Inosine (entries 1 to 234 of 703)

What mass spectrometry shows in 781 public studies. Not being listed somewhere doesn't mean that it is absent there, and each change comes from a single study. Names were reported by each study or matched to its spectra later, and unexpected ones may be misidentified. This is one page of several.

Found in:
- feces (Mus musculus) — 42 studies
- blood plasma (Homo sapiens) — 39 studies
- feces (Homo sapiens) — 39 studies
- blood serum (Homo sapiens) — 38 studies
- blood serum (Mus musculus) — 37 studies
- liver (Mus musculus) — 35 studies
- cecal contents (Mus musculus) — 14 studies
- brain (Mus musculus) — 13 studies
- urine (Homo sapiens) — 11 studies
- blood plasma (Mus musculus) — 11 studies
- heart (Mus musculus) — 9 studies
- rumen fluid (Bos taurus) — 7 studies
- cecal contents (Gallus gallus) — 7 studies
- colon contents (Mus musculus) — 7 studies
- cultured cells (Escherichia coli) — 6 studies
- hippocampus (Mus musculus) — 5 studies
- kidney (Mus musculus) — 5 studies
- blood serum (Sus scrofa) — 5 studies
- head (Drosophila melanogaster) — 4 studies
- intestinal contents (Mus musculus) — 4 studies
- bone marrow-derived macrophages (Mus musculus) — 4 studies
- blood serum (Rattus norvegicus) — 4 studies
- liver (Rattus norvegicus) — 4 studies
- cultured cells (Schizosaccharomyces pombe) — 4 studies
- feces (Bos taurus) — 3 studies
- milk (Bos taurus) — 3 studies
- saliva (Homo sapiens) — 3 studies
- MDA-MB-231 cells (Homo sapiens) — 3 studies
- cerebral cortex (Mus musculus) — 3 studies
- RAW264.7 cells (Mus musculus) — 3 studies
- gastrocnemius muscle (Mus musculus) — 3 studies
- longissimus dorsi muscle (Ovis aries) — 3 studies
- feces (Rattus norvegicus) — 3 studies
- cecal content (Rattus norvegicus) — 3 studies
- cultured cells (Saccharomyces cerevisiae) — 3 studies
- feces (Sus scrofa) — 3 studies
- leaf (Arabidopsis thaliana) — 2 studies
- leaf (Arabidopsis thaliana with Pseudomonas syringae) — 2 studies
- blood serum (Bos taurus) — 2 studies
- cultured cells (Candida glabrata) — 2 studies
- blood serum (Capra hircus) — 2 studies
- seed (Chenopodium quinoa) — 2 studies
- cultured cells (Chlorella sp.) — 2 studies
- intestinal contents (Cyprinus carpio) — 2 studies
- larva (Danio rerio) — 2 studies
- liver (Eleutheronema tetradactylum) — 2 studies
- blood plasma (Gallus gallus) — 2 studies
- liver (Homo sapiens) — 2 studies
- U2OS cells (Homo sapiens) — 2 studies
- A549 cells (Homo sapiens) — 2 studies
- cerebrospinal fluid (Homo sapiens) — 2 studies
- sputum (Homo sapiens) — 2 studies
- breast milk (Homo sapiens) — 2 studies
- intestinal contents (Larimichthys crocea) — 2 studies
- cultured cells (Microcystis aeruginosa) — 2 studies
- testis (Mus musculus) — 2 studies
- placenta (Mus musculus) — 2 studies
- tumor-associated macrophages (Mus musculus) — 2 studies
- colon (Mus musculus) — 2 studies
- skeletal muscle (Mus musculus) — 2 studies
- quadriceps muscle (Mus musculus) — 2 studies
- liver (Oncorhynchus mykiss) — 2 studies
- grain (Oryza sativa) — 2 studies
- rumen fluid (Ovis aries) — 2 studies
- blood serum (Ovis aries) — 2 studies
- kidney (Rattus norvegicus) — 2 studies
- cultured cells (Salmonella enterica) — 2 studies
- cultured cells (Staphylococcus aureus) — 2 studies
- cultured cells (Streptococcus pneumoniae) — 2 studies
- heart (Sus scrofa) — 2 studies
- immature Sertoli cells (Sus scrofa) — 2 studies
- blood plasma (Sus scrofa) — 2 studies
- Sertoli cells (Sus scrofa) — 2 studies
- colon contents (Sus scrofa) — 2 studies
- milk (Sus scrofa) — 2 studies
- larva (Thitarodes xiaojinensis with Ophiocordyceps sinensis) — 2 studies
- leaf (Vitis vinifera) — 2 studies
- whey (Acetobacter fabarum with Lactococcus lactis with Bos taurus) — 1 study
- whey (Acetobacter ghanensis with Lactococcus lactis with Bos taurus) — 1 study
- cultured cells (Acidithiobacillus ferrooxidans) — 1 study
- coral fragment (Acropora digitifera) — 1 study
- intestinal contents (Acrossocheilus fasciatus) — 1 study
- cultured cells (Aeromonas veronii) — 1 study
- skin (Ahaetulla prasina) — 1 study
- cultured cells (Alexandrium pacificum) — 1 study
- leaf (Amaranthus caudatus) — 1 study
- seed (Amaranthus caudatus) — 1 study
- leaf (Amaranthus cruentus) — 1 study
- seed (Amaranthus cruentus) — 1 study
- leaf (Amaranthus hypochondriacus) — 1 study
- seed (Amaranthus hypochondriacus) — 1 study
- jejunal contents (Anas platyrhynchos) — 1 study
- feces (Andrias davidianus) — 1 study
- larva (Anisakis simplex) — 1 study
- embryo (Anopheles gambiae) — 1 study
- hindgut (Apis mellifera) — 1 study
- hemolymph (Apis mellifera) — 1 study
- leaf (Arabidopsis lyrata) — 1 study
- root (Arabidopsis thaliana) — 1 study
- whole plant (Arabidopsis thaliana) — 1 study
- cell suspension culture (Arabidopsis thaliana) — 1 study
- mycelium (Aspergillus fumigatus) — 1 study
- polyp (Aurelia coerulea) — 1 study
- polyp (Aurelia coerulea with Bacillus paramycoides) — 1 study
- fruiting body (Auricularia heimuer) — 1 study
- cultured cells (Auxenochlorella pyrenoidosa) — 1 study
- coelomic fluid (Azumapecten farreri) — 1 study
- cultured cells (Bacillus siamensis) — 1 study
- cultured cells (Bacteria) — 1 study
- taproot (Beta vulgaris) — 1 study
- brain (Bombus terrestris) — 1 study
- hemolymph (Bombus terrestris) — 1 study
- midgut (Bombyx mori) — 1 study
- whole organism (Bombyx mori) — 1 study
- Malpighian tubules (Bombyx mori) — 1 study
- whole larva (Bombyx mori) — 1 study
- liver (Bos grunniens) — 1 study
- rumen fluid (Bos grunniens) — 1 study
- jejunum (Bos grunniens) — 1 study
- jejunum (Bos grunniens with Escherichia coli) — 1 study
- jejunum (Bos grunniens with Escherichia coli with Pediococcus pentosaceus) — 1 study
- liver (Bos taurus) — 1 study
- rumen epithelium (Bos taurus) — 1 study
- blood plasma (Bos taurus) — 1 study
- jejunal contents (Bos taurus) — 1 study
- rectal contents (Bos taurus) — 1 study
- colostrum (Bos taurus) — 1 study
- mammary gland (Bos taurus) — 1 study
- mammary epithelial cells (Bos taurus) — 1 study
- leaf (Bougainvillea spectabilis) — 1 study
- mesophyll cells (Brassica napus) — 1 study
- root (Brassica rapa) — 1 study
- copepodite (Calanus helgolandicus with Calanus finmarchicus) — 1 study
- tea infusion (Camellia sinensis) — 1 study
- leaf (Camellia sinensis) — 1 study
- milk (Camelus bactrianus) — 1 study
- ovary (Canis lupus familiaris) — 1 study
- blood serum (Canis lupus familiaris) — 1 study
- inflorescence (Cannabis sativa) — 1 study
- blood plasma (Capra hircus) — 1 study
- semen (Capra hircus) — 1 study
- skeletal muscle (Capra hircus) — 1 study
- skin (Capra hircus) — 1 study
- rectal contents (Capra hircus) — 1 study
- rumen fluid (Capra hircus) — 1 study
- milk (Capra hircus) — 1 study
- feces (Capra hircus) — 1 study
- ovary (Capra hircus) — 1 study
- uterus (Capra hircus) — 1 study
- feces (Cervus elaphus) — 1 study
- antler tip mesenchyme (Cervus nippon) — 1 study
- cultured cells (Chaetoceros affinis) — 1 study
- seed (Chenopodium album) — 1 study
- seed (Chenopodium formosanum) — 1 study
- leaf (Chimonobambusa quadrangularis) — 1 study
- cultured cells (Chlamydomonas reinhardtii) — 1 study
- cultured cells (Chlorella) — 1 study
- cultured cells (Chromochloris zofingiensis) — 1 study
- fruit pith (Citrus reticulata) — 1 study
- cultured cells (Comamonas testosteroni) — 1 study
- sperm (Crassostrea gigas) — 1 study
- oocytes (Crassostrea gigas) — 1 study
- CHO cells (Cricetulus griseus) — 1 study
- hypocotyl (Cucurbita moschata) — 1 study
- hindgut (Cyprinus carpio) — 1 study
- hindgut (Cyprinus carpio with Aeromonas hydrophila) — 1 study
- venom (Daboia siamensis) — 1 study
- xylem (Dalbergia odorifera) — 1 study
- larva (Danio rerio with Streptococcus pneumoniae) — 1 study
- intestine (Danio rerio) — 1 study
- venom (Dendroaspis polylepis) — 1 study
- mycelium (Diaporthe nobilis with Bacillus velezensis) — 1 study
- tuber (Dioscorea polystachya) — 1 study
- carcass (Drosophila melanogaster) — 1 study
- whole body (Drosophila melanogaster) — 1 study
- muscle (Drosophila melanogaster) — 1 study
- third instar larva (Drosophila melanogaster) — 1 study
- gut (Eisenia fetida) — 1 study
- brain (Eleutheronema tetradactylum) — 1 study
- intestine (Eleutheronema tetradactylum) — 1 study
- cultured cells (Enterococcus faecalis) — 1 study
- epidermis (Epinephelus fuscoguttatus x Epinephelus lanceolatus) — 1 study
- blood plasma (Equus caballus) — 1 study
- milk (Equus caballus) — 1 study
- honey (Eriobotrya japonica) — 1 study
- hepatopancreas (Eriocheir sinensis) — 1 study
- feces (Felis catus) — 1 study
- mycelium (Fusarium oxysporum) — 1 study
- lung (Gallus gallus) — 1 study
- lung (Gallus gallus with Avian orthoavulavirus 1) — 1 study
- blood plasma (Gallus gallus with Mycoplasma synoviae) — 1 study
- intestinal contents (Gallus gallus) — 1 study
- blood serum (Gallus gallus) — 1 study
- seminal plasma (Gallus gallus) — 1 study
- breast muscle (Gallus gallus) — 1 study
- cecum (Gallus gallus) — 1 study
- feces (Gallus gallus) — 1 study
- subcutaneous adipose tissue (Gallus gallus domesticus) — 1 study
- tuber (Gastrodia elata with Heyndrickxia coagulans) — 1 study
- cultured cells (Gephyrocapsa oceanica) — 1 study
- trophozoites (Giardia duodenalis) — 1 study
- trophozoites (Giardia duodenalis with Giardia lamblia virus) — 1 study
- leaf (Ginkgo biloba) — 1 study
- mycelium (Glomerella cingulata) — 1 study
- root (Glycine max) — 1 study
- fermented soybean (Glycine max) — 1 study
- tempeh (Glycine max with Rhizopus sp.) — 1 study
- root (Glycine soja) — 1 study
- cultured cells (Hannaella zeae) — 1 study
- cultured cells (Helicobacter pylori) — 1 study
- cultured cells (Heterosigma akashiwo) — 1 study
- Ect1/E6E7 cells (Homo sapiens) — 1 study
- HEK293 cells (Homo sapiens) — 1 study
- HONE-1 cells (Homo sapiens) — 1 study
- HL-60 cells (Homo sapiens) — 1 study
- T47D cells (Homo sapiens) — 1 study
- myometrium (Homo sapiens) — 1 study
- fibroblasts (Homo sapiens) — 1 study
- colorectal tumor (Homo sapiens) — 1 study
- carotid atherosclerotic plaque (Homo sapiens) — 1 study
- nasal lavage fluid (Homo sapiens) — 1 study
- bronchoalveolar lavage fluid (Homo sapiens with Mycoplasma pneumoniae) — 1 study
- vaginal secretion (Homo sapiens) — 1 study
- aortic valve (Homo sapiens) — 1 study
- brain organoids (Homo sapiens) — 1 study
- HCT116 cells (Homo sapiens) — 1 study
- Huh7 cells (Homo sapiens) — 1 study
- H1792 cells (Homo sapiens) — 1 study
- colostrum (Homo sapiens) — 1 study
- blood (Homo sapiens) — 1 study
- dried blood spot (Homo sapiens) — 1 study
- diabetic foot ulcer (Homo sapiens with Staphylococcus aureus) — 1 study
- AGS cells (Homo sapiens) — 1 study
- colon (Homo sapiens) — 1 study